Metabolites in the graft-union stem of Prunus mume 'Longyan' grafted on peach (Prunus persica) rootstock

The Japanese apricot cultivar 'Longyan' was grafted onto peach rootstock, a combination that grows taller than the same scion on Prunus mume rootstock. Stem tissue around the graft interface was collected 125 days after grafting from greenhouse-grown potted plants. It was profiled by reverse-phase LC-MS in negative ion mode.

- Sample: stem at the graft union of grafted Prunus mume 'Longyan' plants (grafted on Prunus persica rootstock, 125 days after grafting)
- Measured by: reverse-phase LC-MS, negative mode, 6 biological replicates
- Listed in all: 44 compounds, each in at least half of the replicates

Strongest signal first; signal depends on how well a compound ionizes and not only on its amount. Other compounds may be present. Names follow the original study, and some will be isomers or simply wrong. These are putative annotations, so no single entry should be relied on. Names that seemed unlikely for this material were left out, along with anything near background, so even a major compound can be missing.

1. Malic acid
2. Catechin
3. Citric acid
4. Chlorogenic acid
5. Gluconic acid
6. Naringenin
7. Procyanidin B1
8. Protocatechuic acid
9. Succinic acid
10. Aspartic acid
11. Neochlorogenic acid
12. Isoquercitrin
13. Tryptophan
14. Glucose 6-phosphate
15. Pantothenic acid
16. Phenylalanine
17. Uracil
18. Salicylic acid
19. cis-Aconitic acid
20. ADP
21. Uridine
22. Fructose 1,6-bisphosphate
23. Amygdalin
24. Glucuronic acid
25. Syringic acid
26. 4-Hydroxycinnamic acid
27. AMP
28. 2-Oxoglutaric acid
29. UDP-galactose
30. Shikimic acid
31. Histidine
32. Gallic acid
33. Threonine
34. Ornithine
35. Kaempferol
36. Serine
37. Abscisic acid
38. 2-Isopropylmalic acid
39. 9,10-DiHOME
40. 3-Dehydroquinic acid
41. Glycerol 3-phosphate
42. Linoleic acid
43. Citrulline
44. UDP-N-acetylglucosamine

Malic acid, catechin and citric acid dominate, with chlorogenic acid, gluconic acid and the flavanone naringenin next in line. Procyanidin B1 and the Prunus cyanogenic glycoside amygdalin are also detected. Because the tissue spans the graft interface, it can contain both apricot scion and peach rootstock material.